== TG 16:0_34:4 ==

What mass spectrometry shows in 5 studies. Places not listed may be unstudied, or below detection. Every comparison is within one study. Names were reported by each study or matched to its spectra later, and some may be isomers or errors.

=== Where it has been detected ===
blood serum (Homo sapiens)  1 study
blood plasma (Homo sapiens)  1 study
breast cancer cell lines (Homo sapiens)  1 study
EO771 cells (Mus musculus)  1 study

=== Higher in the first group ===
palmitoleic acid (5 µM, 2 days) vs DMSO, in mouse EO771 breast cancer cells: 2.1-fold (n=3)

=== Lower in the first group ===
lymphatic endothelial cell ablation (Lyve1-DTA) vs Lyve1-tdTomato control, both after tooth extraction, in upper jaw bone around the first molar extraction site of 10-week-old mice: 1.8-fold (n=6)